2-Hydroxy-3-methylbutyric acid

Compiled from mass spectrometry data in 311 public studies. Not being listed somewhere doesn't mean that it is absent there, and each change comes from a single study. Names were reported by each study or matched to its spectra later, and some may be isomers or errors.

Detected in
blood serum (Mus musculus) [29 studies]
blood serum (Homo sapiens) [28 studies]
blood plasma (Homo sapiens) [27 studies]
feces (Mus musculus) [24 studies]
feces (Homo sapiens) [22 studies]
liver (Mus musculus) [18 studies]
urine (Homo sapiens) [10 studies]
cecal contents (Mus musculus) [8 studies]
blood plasma (Mus musculus) [7 studies]
cecal contents (Gallus gallus) [5 studies]
heart (Mus musculus) [5 studies]
blood serum (Rattus norvegicus) [5 studies]
rumen fluid (Bos taurus) [4 studies]
blood plasma (Bos taurus) [3 studies]
saliva (Homo sapiens) [3 studies]
colon contents (Mus musculus) [3 studies]
brain (Mus musculus) [3 studies]
gastrocnemius muscle (Mus musculus) [3 studies]
liver (Rattus norvegicus) [3 studies]
rectal contents (Bos taurus) [2 studies]
milk (Bos taurus) [2 studies]
breast milk (Homo sapiens) [2 studies]
hepatocellular carcinoma (Mus musculus) [2 studies]
colon (Mus musculus) [2 studies]
quadriceps muscle (Mus musculus) [2 studies]
longissimus dorsi muscle (Ovis aries) [2 studies]
cecal content (Rattus norvegicus) [2 studies]
feces (Rattus norvegicus) [2 studies]
cultured cells (Staphylococcus aureus) [2 studies]
blood serum (Sus scrofa) [2 studies]
salivary gland (Aedes aegypti) [1 study]
seed (Amaranthus cruentus) [1 study]
feces (Andrias davidianus) [1 study]
abdomen (Apis mellifera) [1 study]
fruiting body (Auricularia heimuer) [1 study]
taproot (Beta vulgaris) [1 study]
midgut (Bombyx mori) [1 study]
Malpighian tubules (Bombyx mori) [1 study]
jejunum (Bos grunniens) [1 study]
jejunum (Bos grunniens with Escherichia coli) [1 study]
jejunum (Bos grunniens with Escherichia coli with Pediococcus pentosaceus) [1 study]
feces (Bos taurus) [1 study]
blood serum (Bos taurus) [1 study]
colostrum (Bos taurus) [1 study]
blood plasma (Capra hircus) [1 study]
skeletal muscle (Capra hircus) [1 study]
rumen fluid (Capra hircus) [1 study]
rectal contents (Capra hircus) [1 study]
blood serum (Capra hircus) [1 study]
head (Drosophila melanogaster) [1 study]
leaf (Epimedium brevicornu) [1 study]
leaf (Epimedium brevicornu with Aspergillus cristatus) [1 study]
blood plasma (Equus caballus) [1 study]
cultured cells (Escherichia coli) [1 study]
feces (Felis catus) [1 study]
cecum (Gallus gallus) [1 study]
jejunal contents (Gallus gallus) [1 study]
liver (Gallus gallus) [1 study]
HEK293 cells (Homo sapiens) [1 study]
HCCLM3 cells (Homo sapiens) [1 study]
colorectal tumor (Homo sapiens) [1 study]
NCI-H2452 cells (Homo sapiens) [1 study]
vagina (Homo sapiens) [1 study]
HCT116 cells (Homo sapiens) [1 study]
colostrum (Homo sapiens) [1 study]
diabetic foot ulcer (Homo sapiens with Staphylococcus aureus) [1 study]
left atrial appendage (Homo sapiens) [1 study]
cerebrospinal fluid (Homo sapiens) [1 study]
skin fibroblasts (Homo sapiens) [1 study]
tear fluid (Homo sapiens) [1 study]
vitreous humor (Homo sapiens) [1 study]
bronchial epithelial lining fluid (Homo sapiens) [1 study]
nasal lavage fluid (Homo sapiens) [1 study]
sputum (Homo sapiens) [1 study]
Ramos cells (Homo sapiens) [1 study]
PC-3M cells (Homo sapiens) [1 study]
blood plasma (Homo sapiens with Plasmodium falciparum) [1 study]
skin (Homo sapiens) [1 study]
patient-derived xenograft tumor (Homo sapiens with Mus musculus) [1 study]
breast tumor (Homo sapiens) [1 study]
meconium (Homo sapiens) [1 study]
MCF-7 cells (Homo sapiens) [1 study]
MDA-MB-231 cells (Homo sapiens) [1 study]
glioblastoma xenograft (Homo sapiens with Mus musculus) [1 study]
nasal mucus (Homo sapiens) [1 study]
colorectum (Homo sapiens) [1 study]
follicular fluid (Homo sapiens) [1 study]
pancreas (Homo sapiens) [1 study]
Panc 10.05 cells (Homo sapiens) [1 study]
synovial fluid (Homo sapiens) [1 study]
ISE6 cells (Ixodes scapularis) [1 study]
ISE6 cells (Ixodes scapularis with Anaplasma phagocytophilum) [1 study]
ISE6 cells (Ixodes scapularis with Borrelia burgdorferi) [1 study]
ISE6 cells (Ixodes scapularis with Rickettsia buchneri) [1 study]
cultured cells (Komagataella phaffii) [1 study]
anterior insular cortex (Macaca fascicularis) [1 study]
parietal cortex (Macaca fascicularis) [1 study]
primary visual cortex (Macaca fascicularis) [1 study]
hemolymph (Macrobrachium rosenbergii) [1 study]
leaf (Medicago sativa) [1 study]
seed (Medicago truncatula) [1 study]
duodenal contents (Mus musculus) [1 study]
jejunal contents (Mus musculus) [1 study]
ileal contents (Mus musculus) [1 study]
tumor-associated macrophages (Mus musculus) [1 study]
femur (Mus musculus) [1 study]
heart left ventricle (Mus musculus) [1 study]
hippocampus (Mus musculus) [1 study]
feces (Mus musculus with Rhizopus microsporus) [1 study]
jejunum (Mus musculus) [1 study]
liver tumor (Mus musculus) [1 study]
colorectal tumor (Mus musculus) [1 study]
lung (Mus musculus) [1 study]
gut contents (Mus musculus) [1 study]
stomach (Mus musculus) [1 study]
kidney (Mus musculus) [1 study]
epididymal white adipose tissue (Mus musculus) [1 study]
skeletal muscle (Mus musculus) [1 study]
visceral white adipose tissue (Mus musculus) [1 study]
embryonic stem cells (Mus musculus) [1 study]
prostate (Mus musculus) [1 study]
placenta (Mus musculus) [1 study]
fetal serum (Mus musculus) [1 study]
cerebral cortex (Mus musculus) [1 study]
striatum (Mus musculus) [1 study]
blood serum (Mus musculus with Babesia microti) [1 study]
longissimus dorsi muscle (Oryctolagus cuniculus) [1 study]
grain (Oryza sativa) [1 study]
blood plasma (Ovis aries) [1 study]
rumen fluid (Ovis aries) [1 study]
colonic contents (Ovis aries) [1 study]
blood serum (Ovis aries) [1 study]
rumen contents (Ovis aries) [1 study]
hemolymph (Plagiodera versicolora) [1 study]
cultured cells (Pseudomonas umsongensis) [1 study]
esophagus (Rattus norvegicus) [1 study]
urine (Rattus norvegicus) [1 study]
blood plasma (Rattus norvegicus) [1 study]
cultured cells (Saccharomyces cerevisiae) [1 study]
liver (Silurus meridionalis) [1 study]
intestinal contents (Siniperca chuatsi) [1 study]
cultured cells (Streptococcus pneumoniae) [1 study]
blood plasma (Sus scrofa) [1 study]
colon contents (Sus scrofa) [1 study]
milk (Sus scrofa) [1 study]
heart (Sus scrofa) [1 study]
feces (Trachemys scripta elegans) [1 study]
leaf (Vitis vinifera) [1 study]
soil (microbial community with Glycine max) [1 study]
supragingival dental plaque (microbial community with Homo sapiens) [1 study]

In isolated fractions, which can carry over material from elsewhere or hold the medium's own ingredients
cultured cells, extracellular vesicles (Bacillus subtilis) [1 study]
duodenum, mucus (Camelus bactrianus) [1 study]
jejunum, mucus (Camelus bactrianus) [1 study]
ileum, mucus (Camelus bactrianus) [1 study]
cultured cells, culture medium (Enterococcus faecalis) [1 study]
cultured cells, culture medium (Enterococcus faecium) [1 study]
cultured cells, culture medium (Gardnerella vaginalis) [1 study]
root exudate (Haloxylon ammodendron) [1 study]
Ect1/E6E7 cells, culture medium (Homo sapiens) [1 study]
Ect1/E6E7 cells, culture medium (Homo sapiens with Gardnerella vaginalis) [1 study]
Ect1/E6E7 cells, culture medium (Homo sapiens with Lactobacillus crispatus) [1 study]
End1/E6E7 cells, culture medium (Homo sapiens) [1 study]
End1/E6E7 cells, culture medium (Homo sapiens with Gardnerella vaginalis) [1 study]
End1/E6E7 cells, culture medium (Homo sapiens with Lactobacillus crispatus) [1 study]
VK2/E6E7 cells, culture medium (Homo sapiens) [1 study]
VK2/E6E7 cells, culture medium (Homo sapiens with Gardnerella vaginalis) [1 study]
VK2/E6E7 cells, culture medium (Homo sapiens with Lactobacillus crispatus) [1 study]
glioblastoma stem cells, culture medium (Homo sapiens) [1 study]
glioblastoma stem cells, culture medium (Homo sapiens with Rattus norvegicus) [1 study]
Caco-2 cells, culture medium (Homo sapiens) [1 study]
cultured cells, culture medium (Klebsiella aerogenes) [1 study]
cultured cells, culture medium (Lacticaseibacillus rhamnosus) [1 study]
cultured cells, outer membrane vesicles (Lactococcus lactis) [1 study]
cultured cells, culture medium (Limosilactobacillus fermentum) [1 study]
cultured cells, culture medium (Morganella morganii) [1 study]
adipocytes differentiated from stromal vascular cells, culture medium (Mus musculus) [1 study]
cultured cells, culture medium (Proteus mirabilis) [1 study]
cultured cells, culture medium (Providencia stuartii) [1 study]
brain organoids, culture medium (Rattus norvegicus) [1 study]
cultured cells, culture medium (Rhizopus microsporus) [1 study]
cultured cells, culture medium (Saccharomyces cerevisiae) [1 study]
cultured cells, culture medium (Staphylococcus aureus) [1 study]
cultured cells, culture medium (Streptomyces sp. HU2014) [1 study]
synthetic bacterial community culture, culture medium (microbial community) [1 study]

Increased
PPARδ agonist GW0742 (100 nM, during differentiation) vs untreated [serum-free medium conditioned for 24 h on white adipocytes differentiated in culture from adipose stromal vascular cells of C57BL/6J mice]: 5.7x (n=3)
high-fat diet (NAFLD) vs standard chow, 12 weeks [blood serum of male C57BL/6 mice]: 1.8x (n=9)
podophyllotoxin (20 mg/kg/day) vs control [serum of Sprague-Dawley rats]: 1.8x (n=7)
Envigo (hyperparasitemia-susceptible) vs Jackson (resistant) vendor mice [blood serum of 7-week-old female C57BL/6 mice]: 1.6x (n=6)
calorie restriction (fasted overnight) vs ad libitum feeding (not fasted) [blood serum of 87-week-old female C57BL/6J mice]: 1.8x (n=8)
calorie restriction in two meals (fasted overnight) vs ad libitum feeding (not fasted) [blood serum of 87-week-old female C57BL/6J mice]: 1.6x (n=8)
Peptostreptococcus stomatis vs no bacterial intervention [colorectal tumours of AOM/DSS-treated female C57BL/6J mice]: 2.2x (n=3)
6400 µmol/L uric acid (48 h) vs plain MRS medium [conditioned MRS culture medium of Limosilactobacillus fermentum strain M5e grown anaerobically]: 1.5x (n=3)
human serum vs RPMI medium [Staphylococcus aureus strain BPH2760 cells]: 3.1x (n=6)
human serum vs RPMI medium [Staphylococcus aureus strain BPH2819 cells]: 4.6x (n=6)
human serum vs RPMI medium [Staphylococcus aureus strain BPH2900 cells]: 3.4x (n=6)
human serum vs RPMI medium [Staphylococcus aureus strain BPH2947 cells]: 4.2x (n=6)
human serum vs RPMI medium [Staphylococcus aureus strain BPH2986 cells]: 7.6x (n=6)
zinc stress vs untreated [Streptococcus pneumoniae D39 cells grown in chemically defined medium]: 1.8x (n=6)
live G. vaginalis (24 h) vs untreated [culture supernatant of human Ect1/E6E7 ectocervical epithelial cells]: 11x (n=3)
live G. vaginalis (24 h) vs untreated [culture supernatant of human End1/E6E7 endocervical epithelial cells]: 7.8x (n=3)
podophyllotoxin vs control [colonic feces of Sprague-Dawley rats]: 3.2x (n=7)
second vs first sampling time point (about 3 weeks later) [flash-frozen stool of human infants admitted to neonatal intensive care]: 3.8x (n=16)
hypoxic-ischemic brain damage vs sham surgery, both given saline [colonic and rectal feces of neonatal Wistar rats]: 3.7x (n=6)
3% DSS colitis (7 days) vs untreated control [feces of male BALB/c mice]: 3.1x (n=8)
inflammatory bowel disease vs healthy controls [human feces]: 7x (n=43)
redeye mutant vs iso31 control [heads of mixed-sex adult Drosophila melanogaster on the iso31 background]: 2.1x (n=5)
myocardial ischemia-reperfusion (infarct border zone) vs sham [left ventricular myocardium of male C57BL/6J mice]: 2.7x (n=8)
Borrelia burgdorferi infection (1 h) vs uninfected [Ixodes scapularis ISE6 embryonic cells]: 4.3x (n=4)
esca scorched leaves vs healthy vines [leaves of field-grown Vitis vinifera 'Malvasia Fina' vines]: 2.3x (n=6)
yogurt (fermented) vs non-fermented milk [lyophilized dairy products made from cow's milk]: 260x (n=5)
KMT9α siRNA knockdown vs control siRNA (72 h) [human PC-3M prostate cancer cells]: 2.2x (n=6)
live G. vaginalis vs untreated [culture supernatant of human THP-1 monocytic cells]: 4.6x (n=3)
live G. vaginalis (24 h) vs untreated [culture supernatant of human VK2/E6E7 vaginal epithelial cells]: 7.4x (n=3)
live L. crispatus (24 h) vs untreated [culture supernatant of human VK2/E6E7 vaginal epithelial cells]: 1.7x (n=3)

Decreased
transplant recipients without GvHD (day 90) vs healthy sibling donors [EDTA blood plasma of adults]: 1.6x (n=31)
pooled human serum vs RPMI medium (2 h) [cells of the clinical Escherichia coli isolate B36]: 7.8x (n=6)
pooled human serum vs RPMI medium (2 h) [cells of the clinical Escherichia coli isolate MS14386]: 2x (n=6)
spxB mutant vs wild type [Streptococcus pneumoniae D39 cells grown in chemically defined medium]: 2.5x (n=6)
spxB lctO double mutant vs wild type [Streptococcus pneumoniae D39 cells grown in chemically defined medium]: 1.9x (n=6)
non-absorbable antibiotics vs saline, both after total lung irradiation [feces of mice]: 2.5x (n=6)
azithromycin exposure vs no antibiotic [feces of male C57BL/6J mice]: 8x (n=10)
cefaclor exposure vs no antibiotic [feces of male C57BL/6J mice]: 5.9x (n=10)
paeonol 50 mg/kg vs vehicle, both with 3% DSS colitis [feces of male BALB/c mice]: 2.3x (n=7)
sulfasalazine 500 mg/kg vs vehicle, both with 3% DSS colitis [feces of male BALB/c mice]: 2.2x (n=8)
antibiotic treatment vs untreated [feces of female C57BL/6J mice]: 9.5x (n=8)
long-term P. acidilactici YH-15 vs none, both on high-fat diet [liver of rats]: 4.1x (n=3)
high-fat high-sucrose diet vs low-fat low-sucrose diet [liver of C57BL/6 mice]: 1.7x (n=8)
methylation-defective PKM2 (3RK) vs wild-type PKM2, both re-expressed in PKM2 knockout cells [human MCF-7 breast cancer cells]: 1.6x (n=4)

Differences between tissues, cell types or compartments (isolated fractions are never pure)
colonic vs duodenal contents, control mice [Mus musculus]: 3.4x higher (n=6)
ileal vs duodenal Peyer's patches [Camelus bactrianus mucus]: 12x higher (n=6)